**Metabolites identified in colonic contents of Sprague-Dawley rats fed standard or high-fat diets, with or without Bacillus sp. DU-106**

Colonic contents were collected from male Sprague-Dawley rats fed standard chow, a high-fat, high-cholesterol diet, or that diet plus daily oral doses of the candidate probiotic Bacillus sp. DU-106. The high-fat diet was used to make the rats hypercholesterolemic. Freeze-dried contents were extracted with methanol and profiled by untargeted liquid chromatography-tandem mass spectrometry, and compounds were named by matching spectra against reference databases. This page lists names only, pooled across all diet and supplement groups.

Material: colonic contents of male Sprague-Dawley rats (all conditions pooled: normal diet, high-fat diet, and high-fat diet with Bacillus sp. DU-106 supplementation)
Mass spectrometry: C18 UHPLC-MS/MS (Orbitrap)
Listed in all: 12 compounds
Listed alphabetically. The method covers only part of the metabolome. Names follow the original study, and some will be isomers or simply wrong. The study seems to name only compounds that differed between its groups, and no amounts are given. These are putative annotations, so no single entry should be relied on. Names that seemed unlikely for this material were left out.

3-Aminoisobutyric acid
Ascorbic acid
Aspartic acid
Creatine
Equol
Glutamic acid
Indole-3-acetic acid
Lysine
Methylsuccinic acid
Pyridoxamine
Threonine
Tryptophan

The named compounds include amino acids (aspartic acid, glutamic acid, lysine, threonine, tryptophan) alongside products that gut bacteria make. Indole-3-acetic acid is a microbial breakdown product of tryptophan, and equol is formed by gut bacteria from the soy isoflavone daidzein, which is likely supplied by the chow. The list is a short selection of names, not a full survey of the colonic metabolome.